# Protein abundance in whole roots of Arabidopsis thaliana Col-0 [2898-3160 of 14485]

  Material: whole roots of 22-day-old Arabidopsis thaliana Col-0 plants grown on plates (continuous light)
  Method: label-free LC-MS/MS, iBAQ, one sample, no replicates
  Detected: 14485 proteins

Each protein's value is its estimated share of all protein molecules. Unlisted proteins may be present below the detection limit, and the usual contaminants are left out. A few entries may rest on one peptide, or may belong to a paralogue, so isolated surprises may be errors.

  PGLP2 – Phosphoglycolate phosphatase 2 — 40 ppm
  AT1G15140 — 39 ppm
  U2AF35B – Splicing factor U2af small subunit B — 39 ppm
  UGT73B2 – UDP-glucosyl transferase 73B2 — 39 ppm
  ERF1-1 – Eukaryotic peptide chain release factor subunit 1-1 — 39 ppm
  TBL38 — 39 ppm
  AGAL1 – Alpha-galactosidase 1 — 39 ppm
  UGE5 – UDP-glucose 4-epimerase 5 — 39 ppm
  At2g43780 – At2g43780/F18O19.11 — 39 ppm
  At4g40042 – Signal peptidase complex subunit 1 — 39 ppm
  APL2 – Glucose-1-phosphate adenylyltransferase large subunit 2, chloroplastic — 39 ppm
  AKHSDH2 – Bifunctional aspartokinase/homoserine dehydrogenase 2, chloroplastic — 39 ppm
  At5g57700 – Sialidase domain-containing protein — 39 ppm
  At3g16760 – At3g16760 — 39 ppm
  At3g46220 – E3 UFM1-protein ligase 1 homolog — 39 ppm
  DEGP7 – Protease Do-like 7 — 39 ppm
  BOLA4 – Protein BOLA4, chloroplastic/mitochondrial — 39 ppm
  PP16-1 – 16 kDa phloem protein 1 — 39 ppm
  PELPK2 – Protein PELPK2 — 39 ppm
  ADT5 – Arogenate dehydratase 5, chloroplastic — 39 ppm
  At5g14540 – AT5G14540 protein — 39 ppm
  AT3G07750 — 39 ppm
  AT1G17100 — 39 ppm
  At1g07830 – Large ribosomal subunit protein uL29m — 39 ppm
  At4g31930 – Mitochondrial glycoprotein family protein — 39 ppm
  HIPP26 – Heavy metal-associated isoprenylated plant protein 26 — 39 ppm
  RPL31 – Large ribosomal subunit protein bL31c — 39 ppm
  At4g28300 – Formin-like protein (DUF1421) — 39 ppm
  At5g61240 – Cf-5 disease resistance protein-like — 39 ppm
  SYNC2 – Asparagine--tRNA ligase, cytoplasmic 2 — 39 ppm
  At2g47380 – Probable cytochrome c oxidase subunit 5C-1 — 39 ppm
  At5g11420 – BIIDXI-like protein At5g11420 — 39 ppm
  At3g50520 – Phosphoglycerate mutase-like protein 4 — 39 ppm
  AT3G56430 — 39 ppm
  SPMS – Spermine synthase — 39 ppm
  At4g32930 – Uncharacterized protein — 39 ppm
  At3g07640 – (thale cress) hypothetical protein — 39 ppm
  At1g18720 – At1g18720/F6A14_17 — 39 ppm
  At4g18440 – Adenylosuccinate lyase — 39 ppm
  At5g38900 – DSBA-like thioredoxin domain-containing protein — 39 ppm
  RPL18AD – Large ribosomal subunit protein eL20w — 39 ppm
  NUDT19 – Nudix hydrolase 19, chloroplastic — 39 ppm
  BSK1 – Serine/threonine-protein kinase BSK1 — 39 ppm
  CYP40 – Peptidyl-prolyl cis-trans isomerase CYP40 — 39 ppm
  RNS2 – Ribonuclease 2 — 39 ppm
  ACA4 – Calcium-transporting ATPase 4, plasma membrane-type — 39 ppm
  SUS6 – Sucrose synthase 6 — 39 ppm
  At1g29980 – Uncharacterized protein T1P2.9 — 39 ppm
  At4g24780 – Probable pectate lyase 18 — 39 ppm
  NUP93A – Nuclear pore complex protein NUP93A — 38 ppm
  At4g32605 – AT4G32605 protein — 38 ppm
  At5g25770 – Alpha/beta-Hydrolases superfamily protein — 38 ppm
  At5g02570 – Histone H2B.9 — 38 ppm
  PUX4 – Plant UBX domain-containing protein 4 — 38 ppm
  At3g60440 – Phosphoglycerate mutase family protein — 38 ppm
  FIS1A – Mitochondrial fission 1 protein A — 38 ppm
  At4g02360 – T14P8.17 — 38 ppm
  PECT1 – Ethanolamine-phosphate cytidylyltransferase — 38 ppm
  PES – Pescadillo homolog — 38 ppm
  FLS3 – Flavonol synthase 3 — 38 ppm
  WHY2 – Single-stranded DNA-binding protein WHY2, mitochondrial — 38 ppm
  NAT6 – Nucleobase-ascorbate transporter 6 — 38 ppm
  PDS5A – Sister chromatid cohesion protein PDS5 homolog A — 38 ppm
  RABE1A – Ras-related protein RABE1a — 38 ppm
  ARPN – Basic blue protein — 38 ppm
  PTEN2A – Phosphatidylinositol 3,4,5-trisphosphate 3-phosphatase and protein-tyrosine-phosphatase PTEN2A — 38 ppm
  ABCC14 – ABC transporter C family member 14 — 38 ppm
  FMOGS-OX4 – Flavin-containing monooxygenase FMO GS-OX4 — 38 ppm
  At3g53100 – GDSL esterase/lipase At3g53100 — 38 ppm
  GGT3 – Glutathione hydrolase 3 — 38 ppm
  At4g18930 – Cyclic phosphodiesterase — 38 ppm
  At5g06360 – Ribosome biogenesis protein NSA2 homolog — 38 ppm
  At4g03020 – Transducin family protein — 38 ppm
  WDR12 – Ribosome biogenesis protein WDR12 homolog — 38 ppm
  ATRPAC42 — 38 ppm
  AAE1 – Butanoate--CoA ligase AAE1 — 38 ppm
  At1g22200 – Endoplasmic reticulum vesicle transporter protein — 38 ppm
  At2g33840 – Tyrosine--tRNA ligase 1, cytoplasmic — 38 ppm
  TFIIB1 – Transcription initiation factor IIB-1 — 38 ppm
  NUDT25 – Nudix hydrolase 25 — 38 ppm
  At2g25670 – (thale cress) hypothetical protein — 38 ppm
  CDI – Protein CDI — 38 ppm
  CpNIFS3 – Probable L-cysteine desulfhydrase, chloroplastic — 38 ppm
  At1g52780 – RING-type E3 ubiquitin transferase — 38 ppm
  At3g11930 – UspA domain-containing protein — 38 ppm
  DAPB2 – 4-hydroxy-tetrahydrodipicolinate reductase 2, chloroplastic — 38 ppm
  PP2AB2 – Serine/threonine protein phosphatase 2A 55 kDa regulatory subunit B beta isoform — 38 ppm
  AT5G43400 — 38 ppm
  PORB – Protochlorophyllide reductase B, chloroplastic — 38 ppm
  LSM8 – Sm-like protein LSM8 — 38 ppm
  MDH2 – Malate dehydrogenase 2, cytoplasmic — 38 ppm
  At2g35790 – (thale cress) hypothetical protein — 38 ppm
  ATHB-9 – Homeobox-leucine zipper protein ATHB-9 — 38 ppm
  EP3 – Endochitinase EP3 — 38 ppm
  UGT76B1 – UDP-glycosyltransferase 76B1 — 38 ppm
  AT4G16200 — 38 ppm
  HISN6A — 37 ppm
  LAMP1 – Probable glutamate carboxypeptidase LAMP1 — 37 ppm
  At3g46280 – Uncharacterized protein At3g46280 — 37 ppm
  DRT101 – Phosphoacetylglucosamine mutase — 37 ppm
  At3g18410 – NADH dehydrogenase [ubiquinone] 1 beta subcomplex subunit 10-B — 37 ppm
  At2g04170 – TRAF-like family protein — 37 ppm
  ABCI7 – Protein ABCI7, chloroplastic — 37 ppm
  At1g30470 – SIT4 phosphatase-associated family protein — 37 ppm
  PUX3 – Plant UBX domain-containing protein 3 — 37 ppm
  CYP71B26 – Cytochrome P450 71B26 — 37 ppm
  At1g16860 – Uncharacterized membrane protein At1g16860 — 37 ppm
  PSAE1 – Photosystem I reaction center subunit IV A, chloroplastic — 37 ppm
  SSL3 – Protein STRICTOSIDINE SYNTHASE-LIKE 3 — 37 ppm
  RH9 – DEAD-box ATP-dependent RNA helicase 9, mitochondrial — 37 ppm
  At5g11890 – EMB3135 — 37 ppm
  At1g14450 – NADH dehydrogenase [ubiquinone] 1 beta subcomplex subunit 3-B — 37 ppm
  VPS51 – Vacuolar protein sorting-associated protein 51 homolog — 37 ppm
  RPS10 – Small ribosomal subunit protein uS10m — 37 ppm
  CPSF73-I – Cleavage and polyadenylation specificity factor subunit 3-I — 37 ppm
  OTU1 – OVARIAN TUMOR DOMAIN-containing deubiquitinating enzyme 1 — 37 ppm
  UFD1 — 37 ppm
  BGAL1 – Beta-galactosidase 1 — 37 ppm
  SUN1 – SUN domain-containing protein 1 — 37 ppm
  At5g06830 – CDK5RAP3 protein homolog — 37 ppm
  GB1 – Guanine nucleotide-binding protein subunit beta — 37 ppm
  AT2G18740 — 37 ppm
  At3g21600 – Senescence/dehydration-associated protein-like protein — 37 ppm
  AT5G35430 — 37 ppm
  AT5G11720 — 37 ppm
  At4g38930 – Ubiquitin fusion degradation UFD1 family protein — 37 ppm
  RH52 – DEAD-box ATP-dependent RNA helicase 52 — 37 ppm
  At3g18760 – Translation elongation factor EF1B/ribosomal protein S6 family protein — 37 ppm
  RPL6 – Large ribosomal subunit protein uL6c — 37 ppm
  At3g02740 – Peptidase A1 domain-containing protein — 37 ppm
  NLP2 – Deaminated glutathione amidase, chloroplastic/cytosolic — 37 ppm
  CYP82F1 — 37 ppm
  At5g40190 – RNA ligase/cyclic nucleotide phosphodiesterase family protein — 37 ppm
  SPT6 – Transcription elongation factor SPT6 homolog — 37 ppm
  CLPR3 – ATP-dependent Clp protease proteolytic subunit-related protein 3, chloroplastic — 37 ppm
  PMEI7 – Pectinesterase inhibitor 7 — 37 ppm
  At5g58330 – Malate dehydrogenase [NADP], chloroplastic — 37 ppm
  AT4G22720 — 37 ppm
  PTAC2 – Pentatricopeptide repeat-containing protein At1g74850, chloroplastic — 37 ppm
  At1g78260 – RNA-binding (RRM/RBD/RNP motifs) family protein — 37 ppm
  LCMT1 – Leucine carboxyl methyltransferase 1 homolog — 37 ppm
  COG7 – Conserved oligomeric Golgi complex subunit 7 — 37 ppm
  U2AF65B – Splicing factor U2af large subunit B — 37 ppm
  PUX5 – Plant UBX domain-containing protein 5 — 37 ppm
  RFC4 – Replication factor C subunit 4 — 37 ppm
  TET6 – Tetraspanin-6 — 37 ppm
  U2AF35A – Splicing factor U2af small subunit A — 37 ppm
  GASA4 – Gibberellin-regulated protein 4 — 37 ppm
  GGCT2;3 – Gamma-glutamylcyclotransferase 2-3 — 37 ppm
  AAPT1 – Choline/ethanolaminephosphotransferase 1 — 37 ppm
  At4g33640 – Costars family protein At4g33640 — 37 ppm
  At1g03900 – Uncharacterized protein At1g03900 — 37 ppm
  At2g25310 – ER membrane protein complex subunit-like protein (DUF2012) — 37 ppm
  At4g27640 – AT4G27640 protein — 37 ppm
  IPI:F1 — 37 ppm
  MCM5 – DNA replication licensing factor MCM5 — 37 ppm
  At4g35850 – Pentatricopeptide repeat-containing protein At4g35850, mitochondrial — 37 ppm
  HEN2 – DExH-box ATP-dependent RNA helicase DExH10 — 37 ppm
  AT5G04750 — 36 ppm
  ECI3 – Enoyl-CoA delta isomerase 3 — 36 ppm
  BAG4 – BAG family molecular chaperone regulator 4 — 36 ppm
  At2g19680 – Copia-like retroelement pol polyprotein — 36 ppm
  At2g47060 – Probable receptor-like protein kinase At2g47060 — 36 ppm
  TOL3 – TOM1-like protein 3 — 36 ppm
  RRP41L – Exosome complex component RRP41-like — 36 ppm
  CID11 – Polyadenylate-binding protein-interacting protein 11 — 36 ppm
  SCL30 – Serine/arginine-rich SC35-like splicing factor SCL30 — 36 ppm
  DEK1 – DEK domain-containing chromatin-associated protein 1 — 36 ppm
  CASP1 – Casparian strip membrane protein 1 — 36 ppm
  PIMT1 – Protein-L-isoaspartate O-methyltransferase 1 — 36 ppm
  ATEXO70D2 — 36 ppm
  TOM20-3 – Mitochondrial import receptor subunit TOM20-3 — 36 ppm
  GAUT1 – Polygalacturonate 4-alpha-galacturonosyltransferase — 36 ppm
  At5g16010 – 3-oxo-5-alpha-steroid 4-dehydrogenase family protein — 36 ppm
  At3g62730 – Desiccation-like protein — 36 ppm
  At1g07210 – Small ribosomal subunit protein bS18c — 36 ppm
  HY5 – Transcription factor HY5 — 36 ppm
  CSN6B – COP9 signalosome complex subunit 6b — 36 ppm
  QQT2 – GPN-loop GTPase QQT2 — 36 ppm
  UBC7 – Ubiquitin-conjugating enzyme E2 7 — 36 ppm
  At1g80480 – CobW C-terminal domain-containing protein — 36 ppm
  At1g03680 – Thioredoxin M1, chloroplastic — 36 ppm
  At2g02050 – NADH dehydrogenase [ubiquinone] 1 beta subcomplex subunit 7 — 36 ppm
  GULLO3 – L-gulonolactone oxidase 3 — 36 ppm
  FIB2 – rRNA 2'-O-methyltransferase fibrillarin 2 — 36 ppm
  PER47 – Peroxidase 47 — 36 ppm
  At2g37990 – Ribosome biogenesis regulatory protein homolog — 36 ppm
  At3g24670 – Probable pectate lyase 10 — 36 ppm
  URH1 – Uridine nucleosidase 1 — 36 ppm
  TIM9 – Mitochondrial import inner membrane translocase subunit TIM9 — 36 ppm
  At5g16730 – WEB family protein At5g16730, chloroplastic — 36 ppm
  JAL32 – Jacalin-related lectin 32 — 36 ppm
  At5g03610 – GDSL esterase/lipase At5g03610 — 36 ppm
  At5g22480 – Zinc finger ZPR1-type domain-containing protein — 36 ppm
  GSTT1 – Glutathione S-transferase T1 — 36 ppm
  At5g37475 – Eukaryotic translation initiation factor 3 subunit J — 36 ppm
  GGAT2 – Glutamate--glyoxylate aminotransferase 2 — 36 ppm
  PSRP2 – Small ribosomal subunit protein cS22 — 36 ppm
  PDC1 – Pyruvate decarboxylase 1 — 36 ppm
  GLCAK1 – Glucuronokinase 1 — 36 ppm
  APY3 – Probable apyrase 3 — 36 ppm
  PDAT1 – Phospholipid:diacylglycerol acyltransferase 1 — 36 ppm
  CYCLASE2 – Cyclase-like protein 2 — 36 ppm
  PDLP5 – Plasmodesmata-located protein 5 — 36 ppm
  At2g01630 – Glucan endo-1,3-beta-glucosidase 3 — 36 ppm
  CHMP1B – ESCRT-related protein CHMP1B — 35 ppm
  HISN3 – 1-(5-phosphoribosyl)-5-[(5-phosphoribosylamino)methylideneamino] imidazole-4-carboxamide isomerase HISN3, chloroplastic — 35 ppm
  SULTR1;2 – Sulfate transporter 1.2 — 35 ppm
  CUL1 – Cullin-1 — 35 ppm
  At1g73650 – Steroid 5-alpha reductase C-terminal domain-containing protein — 35 ppm
  At5g42720 – Beta-1,3-glucanase-like protein — 35 ppm
  At4g07390 – Mannose-P-dolichol utilization defect 1 protein homolog 2 — 35 ppm
  PEX11C – Peroxisomal membrane protein 11C — 35 ppm
  AT5G45500 — 35 ppm
  PXG5 – Probable peroxygenase 5 — 35 ppm
  ISPH – 4-hydroxy-3-methylbut-2-enyl diphosphate reductase, chloroplastic — 35 ppm
  At5g62290 – Chloride conductance regulatory protein ICln — 35 ppm
  At2g45060 – Alanine-tRNA ligase — 35 ppm
  petC – Cytochrome b6-f complex iron-sulfur subunit, chloroplastic — 35 ppm
  THY-1 – Bifunctional dihydrofolate reductase-thymidylate synthase 1 — 35 ppm
  RABD2A – Ras-related protein RABD2a — 35 ppm
  AIR9 – 187-kDa microtubule-associated protein AIR9 — 35 ppm
  MSRA3 – Peptide methionine sulfoxide reductase A3 — 35 ppm
  PAE3 – Pectin acetylesterase 3 — 35 ppm
  RPL10AC – Large ribosomal subunit protein uL1x — 35 ppm
  At1g51160 – Trafficking protein particle complex subunit — 35 ppm
  MPK8 – Mitogen-activated protein kinase 8 — 35 ppm
  IMP1B – Mitochondrial ATP-independent inner membrane protease subunit 2 — 35 ppm
  FTSH1 – ATP-dependent zinc metalloprotease FTSH 1, chloroplastic — 35 ppm
  VPS11 – Vacuolar protein-sorting-associated protein 11 homolog — 35 ppm
  BGAL5 – Beta-galactosidase 5 — 35 ppm
  MYH – Adenine DNA glycosylase — 35 ppm
  At1g23130 – At1g23130/T26J12_10 — 35 ppm
  At1g80500 – Trafficking protein particle complex subunit 2 — 35 ppm
  At5g64130 – (thale cress) hypothetical protein — 35 ppm
  RPS17 – Small ribosomal subunit protein uS17c — 35 ppm
  HPCA1 – Leucine-rich repeat receptor protein kinase HPCA1 — 35 ppm
  UKL3 – Uridine kinase-like protein 3 — 35 ppm
  At3g13160 – Small ribosomal subunit protein mS79 (rPPR3b) — 35 ppm
  At4g31460 – Large ribosomal subunit protein bL28m — 35 ppm
  ITPK4 – Inositol 1,3,4-trisphosphate 5/6-kinase 4 — 35 ppm
  At3g52920 – Uncharacterized protein At3g52920 — 35 ppm
  At5g48900 – Probable pectate lyase 20 — 35 ppm
  At1g64760 – Glucan endo-1,3-beta-glucosidase 8 — 35 ppm
  AAK6 – Adenylate kinase isoenzyme 6 homolog — 35 ppm
  At3g07300 – Translation initiation factor eIF2B subunit beta — 35 ppm
  GAPCP2 – Glyceraldehyde-3-phosphate dehydrogenase GAPCP2, chloroplastic — 35 ppm
  At4g37190 – Protein misato homolog 1 — 34 ppm
  At5g40080 – Uncharacterized protein — 34 ppm
  At2g20560 – J domain-containing protein — 34 ppm
  CBP20 – Nuclear cap-binding protein subunit 2 — 34 ppm
  DEX1 – Protein DEFECTIVE IN EXINE FORMATION 1 — 34 ppm
  At3g59480 – Probable fructokinase-4 — 34 ppm
  At3g28720 – (thale cress) hypothetical protein — 34 ppm
  MLO1 – MLO-like protein 1 — 34 ppm
  GMII – Alpha-mannosidase 2 — 34 ppm
  CWINV6 – Beta-fructofuranosidase, insoluble isoenzyme CWINV6 — 34 ppm
  RABA1A – Ras-related protein RABA1a — 34 ppm
  At4g05150 – Uncharacterized protein AT4g05150 — 34 ppm
  ALDH22A1 – Aldehyde dehydrogenase 22A1 — 34 ppm
  ATPD – ATP synthase subunit delta, chloroplastic — 34 ppm
  ECA2 – Calcium-transporting ATPase 2, endoplasmic reticulum-type — 34 ppm
  WDR55 – WD repeat-containing protein 55 — 34 ppm